TG 16:0_18:3_22:6

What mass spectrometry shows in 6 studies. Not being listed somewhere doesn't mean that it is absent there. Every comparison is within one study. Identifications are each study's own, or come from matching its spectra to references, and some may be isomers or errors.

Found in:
- liver (Mus musculus) — 3 studies
- kidney marrow (Danio rerio) — 1 study
- cultured cells (Emiliania huxleyi) — 1 study
- cultured cells (Emiliania huxleyi with Emiliania huxleyi virus) — 1 study
- blood serum (Homo sapiens) — 1 study

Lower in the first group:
- liver of male ICR mice | high-fat diet vs control diet | 1.9x (n=6)